**Met-Thr**

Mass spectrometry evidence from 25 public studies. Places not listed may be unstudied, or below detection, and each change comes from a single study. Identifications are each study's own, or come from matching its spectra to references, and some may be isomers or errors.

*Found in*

- feces (Homo sapiens)  4 studies
- feces (Mus musculus)  2 studies
- intestinal contents (Acrossocheilus fasciatus)  1 study
- cultured cells (Alexandrium pacificum)  1 study
- fruiting body (Auricularia heimuer)  1 study
- leaf (Avena sativa)  1 study
- hindgut (Cyprinus carpio)  1 study
- hindgut (Cyprinus carpio with Aeromonas hydrophila)  1 study
- intestinal contents (Cyprinus carpio)  1 study
- liver (Eleutheronema tetradactylum)  1 study
- brain (Eleutheronema tetradactylum)  1 study
- cecal contents (Gallus gallus)  1 study
- AGS cells (Homo sapiens)  1 study
- colon (Mus musculus)  1 study
- gut contents (Mus musculus)  1 study
- stomach (Mus musculus)  1 study
- longissimus dorsi muscle (Oryctolagus cuniculus)  1 study
- rhizome (Paris fargesii)  1 study
- rhizome (Paris forrestii)  1 study
- rhizome (Paris polyphylla)  1 study
- rhizome (Paris polyphylla var. yunnanensis)  1 study
- leaf (Piper sarmentosum)  1 study
- flower (Piper sarmentosum)  1 study
- root (Piper sarmentosum)  1 study
- stem (Piper sarmentosum)  1 study
- mycelium (Verticillium dahliae)  1 study

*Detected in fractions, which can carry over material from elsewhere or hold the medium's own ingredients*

- cell suspension culture, soluble fraction (Arabidopsis thaliana)  1 study
- cultured cells, culture medium (Enterococcus faecium)  1 study
- cultured cells, culture medium (Rhizopus microsporus)  1 study

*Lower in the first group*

- DSS-induced colitis vs healthy control, in colon tissue of male C57BL/6 mice: 8.5x (n=6)